PG 18:0_18:2

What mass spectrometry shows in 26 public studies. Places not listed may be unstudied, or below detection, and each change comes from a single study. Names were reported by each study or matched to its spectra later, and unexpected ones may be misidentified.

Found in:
• liver (Mus musculus) | 5 studies
• heart (Mus musculus) | 3 studies
• seed (Camellia weiningensis) | 1 study
• blood serum (Homo sapiens) | 1 study
• HCCLM3 cells (Homo sapiens) | 1 study
• HEK293T cells (Homo sapiens) | 1 study
• HEC-1-B cells (Homo sapiens) | 1 study
• N/TERT-1 cells (Homo sapiens) | 1 study
• saliva (Homo sapiens) | 1 study
• gastrocnemius muscle (Mus musculus) | 1 study
• EO771 cells (Mus musculus) | 1 study
• skin wound (Mus musculus) | 1 study
• skin (Mus musculus) | 1 study
• inguinal white adipose tissue (Mus musculus) | 1 study
• blood serum (Mus musculus) | 1 study
• liver tumor (Mus musculus) | 1 study
• colorectal tumor (Mus musculus) | 1 study
• cervix (Sus scrofa) | 1 study
• backfat (Sus scrofa) | 1 study
• liver (Sus scrofa) | 1 study

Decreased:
• Peptostreptococcus stomatis vs no bacterial intervention [colorectal tumours of AOM/DSS-treated female C57BL/6J mice]: 2.1-fold (n=3)
• Faecalibacterium prausnitzii plus Peptostreptococcus stomatis vs no bacterial intervention [colorectal tumours of AOM/DSS-treated female C57BL/6J mice]: 5.4-fold (n=3)
• palmitoleic acid (5 µM, 2 days) vs DMSO [mouse EO771 breast cancer cells]: 2.2-fold (n=3)